# Tea intercropping versus monocropping: white peony (Paeonia lactiflora) root metabolites at the fourth autumn sampling, negative-ion LC-MS

White peony (Paeonia lactiflora) roots are harvested as a traditional medicine whose main active compound is paeoniflorin. In this field trial in Jiangxi, China, peony was grown either in monoculture or intercropped with tea plants, and roots were dug 60 days after a first September sampling. Root extracts were compared by untargeted reversed-phase LC-MS in negative ion mode.

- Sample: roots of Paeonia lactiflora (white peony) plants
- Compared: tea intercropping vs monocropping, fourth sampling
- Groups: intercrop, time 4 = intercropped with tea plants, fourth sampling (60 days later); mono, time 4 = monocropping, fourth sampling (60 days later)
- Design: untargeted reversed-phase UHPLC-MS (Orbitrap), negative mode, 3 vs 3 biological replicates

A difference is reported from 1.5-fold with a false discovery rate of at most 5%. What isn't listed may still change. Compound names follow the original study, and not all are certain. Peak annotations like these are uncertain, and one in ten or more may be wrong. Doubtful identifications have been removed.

Of 32 compounds tested, 5 were higher and 5 lower in “intercrop, time 4” than in “mono, time 4”.

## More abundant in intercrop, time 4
- Pantothenic acid  5.1-fold
- 1,2,3,6-Tetragalloylglucose  3.1-fold
- Oxypaeoniflorin  2-fold
- Galloyl-HHDP-glucose  1.6-fold
- Procyanidin B1  1.5-fold

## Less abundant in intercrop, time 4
- Ornithine  25-fold
- UDP-N-acetylglucosamine  2.6-fold
- Quinic acid  2-fold
- Citric acid  1.9-fold
- Benzoylpaeoniflorin  1.5-fold

Ornithine is much lower in intercropped roots, with smaller falls in UDP-N-acetylglucosamine, quinic and citric acids. Oxypaeoniflorin, tetragalloylglucose, galloyl-HHDP-glucose and procyanidin B1 are higher, along with pantothenic acid. The comparison covers only this final sampling date, so it may not describe intercropping at other times.